## Negative-ion metabolites in cecal contents of healthy control mice

Cecal contents were taken from mice that were neither infected with Salmonella nor given probiotic, the negative control in a study testing the kimchi-derived lactic acid bacterium Companilactobacillus alimentarius Y4 against ciprofloxacin-resistant Salmonella. Cecal contents mix undigested feed, host secretions and products of the gut microbiota.

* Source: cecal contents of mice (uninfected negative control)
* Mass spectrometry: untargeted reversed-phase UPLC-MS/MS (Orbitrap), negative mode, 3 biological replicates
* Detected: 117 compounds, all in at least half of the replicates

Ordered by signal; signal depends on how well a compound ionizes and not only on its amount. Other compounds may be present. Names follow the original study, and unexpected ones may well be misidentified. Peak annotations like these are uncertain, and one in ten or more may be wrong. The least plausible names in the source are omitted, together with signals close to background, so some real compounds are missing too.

* LPG 16:0
* Cholesterol sulfate
* 3-Methyl-2-oxovaleric acid
* LPG 18:1
* N-Acetylneuraminic acid
* Genistein
* Pantothenic acid
* 5-Hydroxyindoleacetic acid
* Enterolactone
* Glycerophosphoglycerol
* LPE 18:0
* Desaminotyrosine
* Taurine
* N-Acetylglutamic acid
* 2'-Deoxyinosine
* Azelaic acid
* Glucuronic acid
* 3-Hydroxy-3-methylglutaric acid
* Thymidine
* 4-Pyridoxic acid
* PC 16:0_18:1
* Uridine
* Kynurenic acid
* 12,13-DiHOME
* Malic acid
* 2-Oxoglutaric acid
* LPC 18:2
* 2-Oxobutanoic acid
* Inosine
* LPE 18:2
* N-Acetylmuramic acid
* Aspartic acid
* Benzoic acid
* LPA 18:2
* Dihydrodaidzein
* 1,5-Anhydroglucitol
* N-Acetylaspartic acid
* 2-Hydroxyglutaric acid
* 4-Hydroxycinnamic acid
* Deoxycholic acid
* Ala-Ile
* Suberic acid
* Ile-Asp
* Tyr-Pro
* PG 16:0_18:1
* PE 18:0_20:4
* Tyrosine
* Thr-Ile
* Deoxyuridine
* Citric acid
* LPE 16:1
* 3-Hydroxybutyric acid
* Glutaric acid
* Glu-Ala
* Gln-Ile
* Protocatechuic acid
* Asn-Leu
* gamma-Glu-Leu
* N-Acetylornithine
* Linoleic acid
* 4-Hydroxyphenyllactic acid
* Tryptophan
* Gly-Tyr
* LPE 22:6
* Val-Phe
* Enterodiol
* Isobutyrylglycine
* 3-(3-Hydroxyphenyl)propionic acid sulfate
* gamma-Glu-Val
* Fumaric acid
* Dihydroferulic acid
* Caffeic acid
* Asp-Ile
* Lys-Ile
* Leu-Ala
* Daidzein 4'-sulfate
* Docosahexaenoic acid
* Glycitein
* Uric acid
* Raffinose
* Phenylpyruvic acid
* gamma-Glu-Met
* Xanthurenic acid
* Glycerophosphoethanolamine
* Stearic acid
* p-Cresol sulfate
* 4-Hydroxyphenylpyruvic acid
* His-Ile
* Val-Met
* Gln-Phe
* UMP
* Taurochenodeoxycholic acid
* AMP
* Stachyose
* LPE 20:4
* Gln-Met
* Docosapentaenoic acid
* Arginine
* Ala-Tyr
* N-Acetylalanine
* Leu-Tyr
* Ferulic acid
* Leu-Arg
* Gln-Tyr
* Mannitol
* Glu-Tyr
* 3-Hydroxydecanoic acid
* Adenine
* Phenol sulfate
* UDP-N-acetylglucosamine
* 4-Acetamidobutanoic acid
* Isovalerylglycine
* 3-Hydroxyphenylacetic acid sulfate
* Trp-Leu
* Ala-Trp
* Dihomo-gamma-linolenic acid
* Indoxyl sulfate

A lysophosphatidylglycerol, LPG 16:0, ranks highest, alongside soy isoflavones such as genistein and the lignan-derived microbial product enterolactone, which point to plant ingredients in the chow and their bacterial conversion. Microbial aromatic metabolites such as desaminotyrosine also appear, with many short dipeptides further down from protein digestion.